Metabolites in Changsha stinky tofu brine after 15 days of fermentation versus fresh brine

Changsha stinky tofu gets its smell from a brine in which winter bamboo shoots, salted and sun-dried cabbage, shiitake mushrooms, soybean curd and fermented soybeans are left to ferment with a mixed bacterial community. Fresh brine was compared with brine fermented for 15 days, using untargeted LC-MS in positive ion mode. Bacteria break down aromatic amino acids such as tryptophan, tyrosine and phenylalanine into indoles, phenols and related compounds, which are thought to carry much of the brine's odour.

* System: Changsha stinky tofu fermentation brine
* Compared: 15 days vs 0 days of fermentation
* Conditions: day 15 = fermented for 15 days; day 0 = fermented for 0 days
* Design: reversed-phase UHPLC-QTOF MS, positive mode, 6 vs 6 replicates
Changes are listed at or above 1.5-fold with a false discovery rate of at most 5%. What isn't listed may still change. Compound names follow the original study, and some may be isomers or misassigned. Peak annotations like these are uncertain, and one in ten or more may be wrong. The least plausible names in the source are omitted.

Of 82 compounds tested, 21 were higher and 30 lower in “day 15” than in “day 0”.

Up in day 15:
* Indole-3-propionic acid — 830-fold, 6/6 agree
* Indole-3-acetic acid — 650-fold, 6/6 agree
* 2-Piperidone — 37-fold, 6/6 agree
* Indolelactic acid — 26-fold, 6/6 agree
* Indole-3-carboxaldehyde — 7.3-fold, 6/6 agree
* Ile-Leu — 7.3-fold, 6/6 agree
* Riboflavin — 7.2-fold, 6/6 agree
* Trp-Ile — 7-fold, 6/6 agree
* Tyramine — 6.4-fold, 6/6 agree
* Phenylacetic acid — 5.8-fold, 6/6 agree
* Ile-Ala — 5.5-fold, 6/6 agree
* Indole-3-carboxylic acid — 5.5-fold, 6/6 agree
* Phe-Ile — 4.7-fold, 6/6 agree
* N-Acetylputrescine — 3.8-fold, 6/6 agree
* Pantothenic acid — 3.6-fold, 6/6 agree
* Valine — 3.3-fold, 6/6 agree
* gamma-Glu-Ile — 2.3-fold, 6/6 agree
* Phenethylamine — 2.2-fold, 6/6 agree
* Val-Val — 2-fold, 6/6 agree
* Pipecolic acid — 1.8-fold, 6/6 agree
* N-Acetylglutamic acid — 1.6-fold, 6/6 agree

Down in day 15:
* Daidzin — 160-fold, 6/6 agree
* 3'-AMP — 48-fold, 6/6 agree
* Adenosine — 24-fold, 6/6 agree
* LPC 18:2 — 19-fold, 6/6 agree
* Proline — 13-fold, 6/6 agree
* LPE 18:2 — 13-fold, 6/6 agree
* Genistein — 11-fold, 6/6 agree
* Dehydrosoyasaponin I — 9.7-fold, 6/6 agree
* Guanosine — 9.6-fold, 6/6 agree
* LPC 18:1 — 9.3-fold, 6/6 agree
* LPE 16:0 — 9.2-fold, 6/6 agree
* LPC 16:0 — 7.8-fold, 6/6 agree
* Hypoxanthine — 7.7-fold, 6/6 agree
* Soyasaponin I — 7.7-fold, 6/6 agree
* Daidzein — 6.5-fold, 6/6 agree
* Tryptophan — 6.3-fold, 6/6 agree
* gamma-Glu-Leu — 5.3-fold, 6/6 agree
* Choline — 5-fold, 6/6 agree
* LPE 18:1 — 4.4-fold, 6/6 agree
* Pyroglutamic acid — 4-fold, 6/6 agree
* Phenylalanine — 3.7-fold, 6/6 agree
* Thymine — 3.6-fold, 6/6 agree
* Tyrosine — 3.6-fold, 6/6 agree
* Isoleucine — 2.8-fold, 6/6 agree
* MG 18:2 — 2.6-fold, 6/6 agree
* Glutamic acid — 2.5-fold, 6/6 agree
* Val-Pro — 2.4-fold, 6/6 agree
* Spermidine — 2.3-fold, 6/6 agree
* MG 18:1 — 2-fold, 6/6 agree
* 5-Hydroxymethylfurfural — 1.5-fold, 6/6 agree

Tryptophan falls while several of its microbial breakdown products rise by orders of magnitude, including indole-3-propionic acid, indole-3-acetic acid and indolelactic acid. Phenylalanine and tyrosine also decline as phenylacetic acid and tyramine increase. Soy isoflavone glycosides such as daidzin, along with lysophospholipids and nucleosides, drop sharply, which fits hydrolysis by the growing microbial community.